# Metabolites detected in colon contents of female C57BL/6 mice given mycophenolate mofetil with or without vancomycin

Colon contents were collected from young female C57BL/6 mice on a normal diet, on a diet containing the immunosuppressant mycophenolate mofetil, or on the drug diet plus the antibiotic vancomycin. Mycophenolate mofetil is converted to mycophenolic acid, which the liver glucuronidates and excretes into the gut, where bacterial β-glucuronidase can free the active acid again. Gut injury from this drug is thought to depend partly on that bacterial step, and vancomycin depletes many gut bacteria. Small molecules were surveyed by untargeted liquid chromatography–mass spectrometry in negative ion mode, and the names reported across all groups together are listed.

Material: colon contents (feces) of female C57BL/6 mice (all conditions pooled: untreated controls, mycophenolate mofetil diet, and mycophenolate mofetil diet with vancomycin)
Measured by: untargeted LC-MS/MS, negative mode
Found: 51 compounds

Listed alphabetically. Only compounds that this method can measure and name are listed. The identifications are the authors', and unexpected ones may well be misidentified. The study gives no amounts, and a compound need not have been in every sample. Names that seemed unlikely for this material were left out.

2-Hydroxybutyric acid
3-Hydroxybutyric acid
4-Hydroxyproline
9,10-Dihydroxy-12-octadecenoic acid
Adenine
Allantoin
alpha-Linolenic acid
Arachidonic acid
Arginine
Aspartic acid
Benzoic acid
Chenodeoxycholic acid
Cholic acid
Citrulline
Creatinine
Deoxycholic acid
GABA
Genistein
Glutamic acid
Glutaric acid
Glyceric acid
Hydrocinnamic acid
Hydroxyisocaproic acid
Indole-3-carboxylic acid
Inosine
Isoleucine
Isolithocholic acid
Ketoleucine
Lithocholic acid
Lysine
Malic acid
Mycophenolic acid
Oleic acid
Pentadecanoic acid
Phosphate
Proline
Pyroglutamic acid
Succinic acid
Taurine
Taurocholic acid
Tauroursodeoxycholic acid
Threonine
Thymidine
Tyrosine
Uracil
Uric acid
Uridine
Urocanic acid
Valeric acid
Valine
Xanthine

Bile acids stand out: primary forms (cholic and chenodeoxycholic acid), taurine conjugates (taurocholic and tauroursodeoxycholic acid) and secondary forms made by gut bacteria (deoxycholic, lithocholic, isolithocholic acid). They appear alongside amino acids, short- and long-chain fatty acids and purine and pyrimidine breakdown products such as xanthine, uric acid and allantoin. Mycophenolic acid comes from the drug in the diet and applies only to the treated mice, and genistein most likely comes from soy in the chow. Because all groups are pooled, including antibiotic-treated mice, the list reflects a mix of normal and altered gut communities.